== Salicin ==

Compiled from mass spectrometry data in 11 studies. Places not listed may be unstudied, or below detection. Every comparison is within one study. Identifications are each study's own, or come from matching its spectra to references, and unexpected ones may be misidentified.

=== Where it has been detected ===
  rhizosphere soil (microbial community with Salix matsudana) — 2 studies
  leaf (Populus deltoides) — 1 study
  phloem (Populus deltoides) — 1 study
  in vitro shoots (Populus nigra) — 1 study
  leaf (Populus nigra with Cladosporium cladosporioides) — 1 study
  phloem (Populus tremula) — 1 study
  cambium (Populus tremula) — 1 study
  mature xylem (Populus tremula) — 1 study
  expanding xylem (Populus tremula) — 1 study
  xylem fibers (Populus tremula) — 1 study
  xylem ray cells (Populus tremula) — 1 study
  root (Populus tremula × Populus tremuloides) — 1 study
  root (Populus trichocarpa) — 1 study
  bark (Salix integra) — 1 study
  bark (Salix miyabeana) — 1 study
  flower (Salix songarica) — 1 study
  leaf (Salix songarica) — 1 study
  bark (Salix × jiangsuensis) — 1 study

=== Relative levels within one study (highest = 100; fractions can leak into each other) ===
  Populus tremula: phloem 100, cambium 13, mature xylem 7, expanding xylem 4
  Populus tremula: cambium 100, phloem 81, expanding xylem 34, mature xylem 23

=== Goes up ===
  xylem sap of greenhouse-grown Populus × canescens clone INRA 717-1B4 plants; 0.4 mM vs 2.0 mM nitrate: 2-fold (n=5)

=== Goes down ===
  roots of potted hybrid aspen (Populus tremula × P. tremuloides) plants; prolonged 150 mM NaCl vs water, prr7-5 RNAi line: 1.7-fold (n=4)

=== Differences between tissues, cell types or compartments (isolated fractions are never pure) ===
  tangential cryosections of the stem wood-forming zone of mature Populus tremula trees; cambium vs phloem: 4.6-fold lower (n=5)
  tangential cryosections of the stem wood-forming zone of mature Populus tremula trees; expanding xylem vs cambium: 2.1-fold lower (n=5)
  Populus tremula; expanding xylem vs cambium: 2.3-fold lower (n=5)
  Salix songarica; flower vs leaf, both from Shihezi: 4.7-fold lower (n=3)